PE O-18:1_22:5

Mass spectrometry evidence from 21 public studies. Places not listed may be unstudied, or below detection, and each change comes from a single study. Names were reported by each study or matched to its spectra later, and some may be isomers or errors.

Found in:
- heart (Mus musculus); 4 studies
- blood serum (Homo sapiens); 2 studies
- kidney marrow (Danio rerio); 1 study
- HCT116 cells (Homo sapiens); 1 study
- colorectal tumor (Homo sapiens); 1 study
- breast cancer xenograft (Homo sapiens with Mus musculus); 1 study
- breast cancer xenograft (Homo sapiens with Mus musculus with Gallus gallus); 1 study
- LIM1215 cells (Homo sapiens); 1 study
- OVCAR-8 cells (Homo sapiens); 1 study
- 786-O cells (Homo sapiens); 1 study
- corpus callosum (Homo sapiens); 1 study
- PANC-1 cells (Homo sapiens); 1 study
- SW1990 cells (Homo sapiens); 1 study
- chondrocytes (Mus musculus); 1 study
- cancer-associated adipocytes (Mus musculus); 1 study
- skin wound (Mus musculus); 1 study
- inguinal white adipose tissue (Mus musculus); 1 study
- kidney (Mus musculus); 1 study
- bone marrow-derived megakaryocytes (Mus musculus); 1 study
- megakaryocytes (Mus musculus); 1 study
- liver (Sus scrofa); 1 study

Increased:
- megakaryocytes differentiated in culture with thrombopoietin from bone marrow cells of C57BL/6J mice | day 3 vs day 1 of megakaryocyte differentiation | 1.5-fold (n=3)
- megakaryocytes differentiated in culture with thrombopoietin from bone marrow cells of C57BL/6J mice | day 7 vs day 1 of megakaryocyte differentiation | 1.6-fold (n=3)
- kidneys of 8-month-old female C57BL/6J mice | high-fat diet vs normal control chow | 2-fold (n=3)
- megakaryocytes from bone marrow of C57BL/6J mice | day 7 thrombopoietin culture vs freshly isolated day 0 | 2.1-fold (n=3)

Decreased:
- human HCT116 colorectal cancer cells | ECI2 overexpression vs negative control vector | 1.6-fold (n=3)
- megakaryocytes from bone marrow of C57BL/6J mice | FSG67 vs DMSO vehicle, both 7 days with thrombopoietin | 2-fold (n=3)
- megakaryocytes from bone marrow of C57BL/6J mice | Triacsin C vs DMSO vehicle, both 7 days with thrombopoietin | 1.7-fold (n=3)